== Mouse brain metabolite changes 5 days after Coxsackievirus A6 infection, negative-ion LC-MS ==

Coxsackievirus A6 causes hand, foot and mouth disease and can spread to the central nervous system in severe cases. Whole brains from ICR mice 5 days after infection were compared with brains from uninfected mice. Both sets were profiled by untargeted negative-mode LC-MS.

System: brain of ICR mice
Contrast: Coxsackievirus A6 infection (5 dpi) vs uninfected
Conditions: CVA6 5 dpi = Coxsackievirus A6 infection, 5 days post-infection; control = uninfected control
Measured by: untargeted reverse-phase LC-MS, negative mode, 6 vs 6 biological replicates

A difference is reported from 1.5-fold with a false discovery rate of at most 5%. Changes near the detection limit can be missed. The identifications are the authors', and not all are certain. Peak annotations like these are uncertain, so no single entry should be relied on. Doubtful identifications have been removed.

Of 37 compounds compared, 11 were higher and 5 lower in “CVA6 5 dpi” than in “control”.

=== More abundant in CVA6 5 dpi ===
molecule,factor
GTP,4×
UMP,2.6×
Nicotinic acid,2.3×
IMP,2.1×
Allantoin,2.1×
Adenylosuccinic acid,1.9×
Arachidonic acid,1.9×
Myristic acid,1.9×
"Fructose 1,6-bisphosphate",1.9×
Ribose,1.7×
4-Pyridoxic acid,1.6×

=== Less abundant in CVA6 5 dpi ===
name,factor
Serine,2.7×
Glycerol 2-phosphate,2×
2-Phosphoglyceric acid or 3-Phosphoglyceric acid,2×
Aspartic acid,1.7×
S-Adenosylhomocysteine,1.6×

Several nucleotides and nucleotide-related compounds are higher, including GTP, UMP, IMP, adenylosuccinic acid, allantoin and ribose. Serine, aspartate, glycerol 2-phosphate and phosphoglycerate are lower. Brains 3 days after infection show a partial version of the same shift.